== CL 68:6 ==

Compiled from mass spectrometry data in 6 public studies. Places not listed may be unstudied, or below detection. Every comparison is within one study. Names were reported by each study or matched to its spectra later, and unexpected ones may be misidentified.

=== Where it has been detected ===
  heart left ventricle (Homo sapiens): 1 study
  skin fibroblasts (Homo sapiens): 1 study
  esophageal squamous cell carcinoma cells (Homo sapiens): 1 study
  heart (Mus musculus): 1 study
  brown adipose tissue (Mus musculus): 1 study
  RAW264.7 cells (Mus musculus): 1 study
  cerebral cortex (Mus musculus): 1 study

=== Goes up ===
  heart of mice | nicotinamide riboside chow (8 weeks) vs control chow, Taz knockout | 3× (n=6)

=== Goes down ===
  heart of mice | Taz knockout vs wild type, both on control chow | 3.7× (n=6)
  human skin fibroblasts | Barth syndrome (tafazzin-deficient) vs control fibroblasts | 60× (n=3)